Title: Cer 18:0;O2/16:0

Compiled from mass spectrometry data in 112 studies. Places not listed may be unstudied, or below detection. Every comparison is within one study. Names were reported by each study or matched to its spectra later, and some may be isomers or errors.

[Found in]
• blood plasma (Homo sapiens) [14 studies]
• liver (Mus musculus) [9 studies]
• blood serum (Mus musculus) [8 studies]
• blood serum (Homo sapiens) [7 studies]
• feces (Homo sapiens) [5 studies]
• breast milk (Homo sapiens) [4 studies]
• feces (Mus musculus) [4 studies]
• cecal contents (Mus musculus) [3 studies]
• blood plasma (Mus musculus) [3 studies]
• heart (Mus musculus) [2 studies]
• cerebral cortex (Mus musculus) [2 studies]
• feces (Rattus norvegicus) [2 studies]
• blood serum (Sus scrofa) [2 studies]
• seed (Amaranthus hypochondriacus) [1 study]
• lung (Canis lupus familiaris) [1 study]
• lung (Canis lupus familiaris with Toxocara canis) [1 study]
• feces (Felis catus) [1 study]
• HCT116 cells (Homo sapiens) [1 study]
• HEK293 cells (Homo sapiens) [1 study]
• blood (Homo sapiens) [1 study]
• nasal cavity (Homo sapiens) [1 study]
• liver (Homo sapiens) [1 study]
• CEM-T4 cells (Homo sapiens) [1 study]
• MOLT-4 cells (Homo sapiens) [1 study]
• ED cells (Homo sapiens) [1 study]
• MT-4 cells (Homo sapiens) [1 study]
• TL-Om1 cells (Homo sapiens) [1 study]
• bronchoalveolar lavage fluid (Homo sapiens with Mycoplasma pneumoniae) [1 study]
• iPSC-derived brain organoids (Homo sapiens) [1 study]
• colostrum (Homo sapiens) [1 study]
• colorectal tumor (Homo sapiens) [1 study]
• breast cancer xenograft (Homo sapiens with Mus musculus) [1 study]
• breast cancer xenograft (Homo sapiens with Mus musculus with Gallus gallus) [1 study]
• N/TERT-1 cells (Homo sapiens) [1 study]
• bronchial epithelial lining fluid (Homo sapiens) [1 study]
• sputum (Homo sapiens) [1 study]
• Ramos cells (Homo sapiens) [1 study]
• saliva (Homo sapiens) [1 study]
• urine (Homo sapiens) [1 study]
• PC-3M cells (Homo sapiens) [1 study]
• skin (Homo sapiens) [1 study]
• patient-derived xenograft tumor (Homo sapiens with Mus musculus) [1 study]
• breast tumor (Homo sapiens) [1 study]
• meconium (Homo sapiens) [1 study]
• leukocytes (Homo sapiens) [1 study]
• oropharynx (Homo sapiens) [1 study]
• uterine fluid (Homo sapiens) [1 study]
• meningioma (Homo sapiens) [1 study]
• MCF-7 cells (Homo sapiens) [1 study]
• MDA-MB-231 cells (Homo sapiens) [1 study]
• PANC-1 cells (Homo sapiens) [1 study]
• pancreas (Homo sapiens) [1 study]
• Panc 10.05 cells (Homo sapiens) [1 study]
• ISE6 cells (Ixodes scapularis) [1 study]
• ISE6 cells (Ixodes scapularis with Anaplasma phagocytophilum) [1 study]
• ISE6 cells (Ixodes scapularis with Borrelia burgdorferi) [1 study]
• ISE6 cells (Ixodes scapularis with Rickettsia buchneri) [1 study]
• EO771 cells (Mus musculus) [1 study]
• cancer-associated adipocytes (Mus musculus) [1 study]
• skin (Mus musculus) [1 study]
• tear fluid (Mus musculus) [1 study]
• MSIE cells (Mus musculus) [1 study]
• gastrocnemius muscle (Mus musculus) [1 study]
• colon (Mus musculus) [1 study]
• C2C12 cells (Mus musculus) [1 study]
• hepatocytes (Mus musculus) [1 study]
• intestinal contents (Mus musculus) [1 study]
• lung (Mus musculus) [1 study]
• epididymal white adipose tissue (Mus musculus) [1 study]
• skeletal muscle (Mus musculus) [1 study]
• visceral white adipose tissue (Mus musculus) [1 study]
• embryonic stem cells (Mus musculus) [1 study]
• placenta (Mus musculus) [1 study]
• fetal serum (Mus musculus) [1 study]
• kidney (Mus musculus) [1 study]
• embryonic fibroblasts (Mus musculus) [1 study]
• bone marrow-derived megakaryocytes (Mus musculus) [1 study]
• macrophages (Mus musculus) [1 study]
• hippocampus (Mus musculus) [1 study]
• quadriceps muscle (Mus musculus) [1 study]
• alveolar macrophages (Mus musculus) [1 study]
• brain (Mus musculus) [1 study]
• grain (Oryza sativa) [1 study]
• skeletal muscle satellite cells (Ovis aries) [1 study]
• cecal content (Rattus norvegicus) [1 study]
• blood serum (Rattus norvegicus) [1 study]
• left ventricle (Rattus norvegicus) [1 study]
• blood plasma (Sus scrofa) [1 study]
• abdominal subcutaneous adipose tissue (Sus scrofa) [1 study]
• perivascular adipose tissue (Sus scrofa) [1 study]
• bone marrow adipose tissue (Sus scrofa) [1 study]
• mesenteric adipose tissue (Sus scrofa) [1 study]
• epicardial adipose tissue (Sus scrofa) [1 study]
• omental adipose tissue (Sus scrofa) [1 study]
• mammary adipose tissue (Sus scrofa) [1 study]
• pericardial adipose tissue (Sus scrofa) [1 study]
• perirenal adipose tissue (Sus scrofa) [1 study]
• retroperitoneal adipose tissue (Sus scrofa) [1 study]
• spleen-associated adipose tissue (Sus scrofa) [1 study]
• heart (Sus scrofa) [1 study]
• liver (Sus scrofa) [1 study]
• blubber (Tursiops truncatus) [1 study]
• supragingival dental plaque (microbial community with Homo sapiens) [1 study]

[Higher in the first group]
• acute GvHD onset vs no GvHD, both after allogeneic stem cell transplant [EDTA blood plasma of adults]: 2.4× (n=12)
• transplant recipients at acute GvHD onset vs healthy sibling donors [EDTA blood plasma of adults]: 2.1× (n=12)
• FH-deficient RCC vs no-tumor controls [human blood plasma]: 1.8× (n=10)
• high-fat diet vs standard diet, wild type [blood serum of adult male C57BL/6J mice]: 3.9× (n=4)
• high-fat diet vs standard diet, NQO1 transgenic [blood serum of adult male C57BL/6J mice]: 2.6× (n=5)
• day 3 vs day 1 of megakaryocyte differentiation [megakaryocytes differentiated in culture with thrombopoietin from bone marrow cells of adult C57BL/6J mice]: 2.5× (n=3)
• Envigo (hyperparasitemia-susceptible) vs Jackson (resistant) vendor mice [cecal content of 7-week-old female C57BL/6 mice]: 1.5× (n=6)
• gefitinib vs untreated, NSCLC model [feces of mice]: 2.5× (n=3)
• black rice varieties vs brown rice varieties [mature unmilled grains of Asian rice (Oryza sativa) varieties]: 2.9× (n=4)
• red rice varieties vs brown rice varieties [mature unmilled grains of Asian rice (Oryza sativa) varieties]: 2.2× (n=4)
• 12 h fasting vs ad libitum feeding [intestinal contents of male C57BL/6J mice]: 15× (n=5)
• 24 h fasting vs ad libitum feeding [intestinal contents of male C57BL/6J mice]: 44× (n=5)
• female vs male, both XY sex chromosomes [liver of mice]: 2× (n=11)
• female vs male, both XX sex chromosomes [liver of mice]: 1.7× (n=10)
• methionine-choline deficient diet vs control diet [liver of mice]: 2× (n=6)
• PDAC tumor vs non-tumor pancreatic tissue [pancreatic tissue from patients with pancreatic ductal adenocarcinoma]: 4.4× (n=33)
• acute wound edge day 1 vs unwounded skin [skin biopsies from the lower leg of older human adults]: 2.8× (n=13)
• acute wound edge day 7 vs unwounded skin [skin biopsies from the lower leg of older human adults]: 8.2× (n=13)
• acute wound edge day 7 vs day 1 [skin biopsies from the lower leg of older human adults]: 2.2× (n=13)
• chronic venous ulcer edge vs unwounded skin [skin biopsies from the lower leg of older human adults]: 9.8× (n=9)

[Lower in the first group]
• palmitoleic acid (5 µM, 2 days) vs DMSO [mouse EO771 breast cancer cells]: 2.9× (n=3)
• antibiotic treatment vs untreated [feces of female C57BL/6J mice]: 1.6× (n=8)
• ECI2 overexpression vs negative control vector [human HCT116 colorectal cancer cells]: 2.1× (n=3)
• postnatal day 56 vs postnatal day 21, vehicle-treated [liver of C57BL/6 mice]: 2.1× (n=6)